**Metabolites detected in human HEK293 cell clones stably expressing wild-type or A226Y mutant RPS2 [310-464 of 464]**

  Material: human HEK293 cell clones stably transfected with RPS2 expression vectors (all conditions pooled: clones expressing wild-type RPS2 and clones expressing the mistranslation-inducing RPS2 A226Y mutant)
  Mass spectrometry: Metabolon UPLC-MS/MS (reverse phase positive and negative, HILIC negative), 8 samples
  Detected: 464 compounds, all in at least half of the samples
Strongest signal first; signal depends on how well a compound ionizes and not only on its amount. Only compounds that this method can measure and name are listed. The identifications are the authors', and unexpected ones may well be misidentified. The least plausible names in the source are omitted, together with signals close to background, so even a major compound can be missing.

310. Succinylcarnitine; detected in 7 of 8
311. SM 38:1;O2 (tentative)
312. Maltotriose
313. SM 18:1;O2/23:0 (tentative)
314. gamma-Glu-Met
315. Acetylglycine
316. Gly-Val
317. Phosphoethanolamine; detected in 7 of 8
318. 2-Hydroxyadipic acid; detected in 7 of 8
319. Maltose
320. PI 16:0_20:4 (tentative)
321. Val-Leu
322. 3-Ureidopropionic acid
323. Val-Gln
324. FAD
325. Betaine aldehyde; detected in 7 of 8
326. Deoxyinosine
327. N-Acetylvaline
328. 3-Hydroxystearic acid
329. LPS 16:0 (tentative)
330. 3-Hydroxybutyric acid
331. Spermine
332. epsilon-(gamma-Glutamyl)lysine
333. 3-Methyl-2-oxobutanoic acid
334. PC 18:0_18:0
335. Ala-Leu
336. N-Acetylphenylalanine
337. FA 22:3
338. 5-Methyluridine
339. gamma-Glu-Phe
340. CAR 16:1 (tentative)
341. 3-Methylglutaconic acid
342. Indolelactic acid
343. 5-Methyltetrahydrofolic acid
344. Xylulose 5-phosphate
345. Propionyl-CoA
346. CAR 6:0
347. gamma-Glu-Tyr
348. dAMP
349. dCMP
350. Ketoleucine; detected in 7 of 8
351. N-Acetylglucosamine 1-phosphate
352. Cystine; detected in 7 of 8
353. 6-Oxopiperidine-2-carboxylic acid
354. 3'-GMP
355. Leu-Gln (tentative)
356. Indole-3-acetic acid
357. Phe-Ala
358. S-Methylglutathione
359. MG 20:4; detected in 6 of 8
360. N6-Acetyllysine
361. LPE 20:4 (tentative)
362. N-Acetylarginine
363. Thymine
364. N-Acetylleucine
365. 4-Hydroxyphenylpyruvic acid
366. Phenyllactic acid
367. Dephospho-CoA
368. 3-Dehydrosphinganine
369. N-Glycolylneuraminic acid
370. 3-Hydroxydecanoic acid
371. Cysteine-glutathione disulfide
372. CDP
373. Maltotetraose
374. Ribulose or Xylulose; detected in 5 of 8
375. Adenosine 2'-phosphate; detected in 7 of 8
376. Tyr-Gly
377. Dihydroxyacetone phosphate
378. 3-Methylhistidine
379. gamma-Glu-His
380. Riboflavin
381. 4-Pyridoxic acid
382. 3-Methyl-2-oxovaleric acid; detected in 5 of 8
383. Glycerol 2-phosphate
384. Uric acid
385. Pyridoxamine 5'-phosphate; detected in 7 of 8
386. N6-Carbamoylthreonyladenosine
387. Methylguanidine
388. 2-Methylguanosine
389. Acetyl-CoA
390. LPC 24:0
391. Guanidoacetic acid; detected in 7 of 8
392. Phosphocreatine
393. Phytosphingosine
394. 5-Hydroxylysine
395. Retinol
396. Pyridoxal 5'-phosphate; detected in 7 of 8
397. Allantoic acid
398. Thymidine
399. His-Ala
400. Homocarnosine
401. Homocitrulline
402. 3-Methylcytidine
403. cAMP
404. N-Acetylisoleucine
405. Inositol 1-phosphate
406. Leu-Ala; detected in 4 of 8
407. Carbamoylaspartic acid; detected in 6 of 8
408. Gly-Ile
409. Deoxyguanosine
410. Galactose 1-phosphate; detected in 5 of 8
411. N-Oleoyl taurine; detected in 7 of 8
412. Thr-Phe
413. Isopentenyladenosine
414. N-Stearoyltaurine
415. Glucuronic acid 1-phosphate (tentative)
416. Glucose 6-phosphate; detected in 6 of 8
417. CAR 14:1 (tentative); detected in 6 of 8
418. Myristoyl-CoA
419. Folic acid; detected in 7 of 8
420. 3'-UMP; detected in 6 of 8
421. 3-Hydroxyhexanoic acid; detected in 4 of 8
422. Putrescine; detected in 4 of 8
423. N-Palmitoylglycine; detected in 7 of 8
424. SM 32:2;O2 (tentative)
425. Cytidine 3'-monophosphate; detected in 7 of 8
426. NMN; detected in 7 of 8
427. CAR 3:0;DC; detected in 6 of 8
428. Gln-Leu; detected in 5 of 8
429. Thiamine pyrophosphate
430. Xanthosine
431. Adipic acid; detected in 4 of 8
432. Trp-Gly
433. FMN
434. Pantetheine 4'-phosphate
435. 3'-AMP; detected in 5 of 8
436. Hexose diphosphate; detected in 6 of 8
437. C-Glycosyltryptophan
438. N-Acetyltyrosine; detected in 6 of 8
439. Serotonin; detected in 6 of 8
440. Diadenosine triphosphate; detected in 6 of 8
441. Isovalerylglycine; detected in 5 of 8
442. Kynurenic acid
443. 5-Hydroxyindoleacetic acid; detected in 6 of 8
444. Phosphoenolpyruvic acid; detected in 5 of 8
445. NADH; detected in 4 of 8
446. CAR 18:2 (tentative); detected in 5 of 8
447. Isovaleryl-CoA; detected in 4 of 8
448. Linoleoyl ethanolamide; detected in 5 of 8
449. 2-Hydroxy-3-methylpentanoic acid; detected in 4 of 8
450. dADP; detected in 6 of 8
451. Dihydrobiopterin
452. 2-Methylbutyrylglycine; detected in 4 of 8
453. Dihydrothymine; detected in 4 of 8
454. Acisoga; detected in 5 of 8
455. Lanthionine; detected in 5 of 8
456. Isocitric acid; detected in 4 of 8
457. N1,N12-Diacetylspermine; detected in 4 of 8
458. Dimethyl sulfone
459. Deoxyuridine; detected in 5 of 8
460. Deoxyadenosine; detected in 5 of 8
461. Hexadecanedioic acid; detected in 4 of 8
462. S-Methylcysteine; detected in 4 of 8
463. CAR 8:0; detected in 5 of 8
464. Lys-Leu; detected in 4 of 8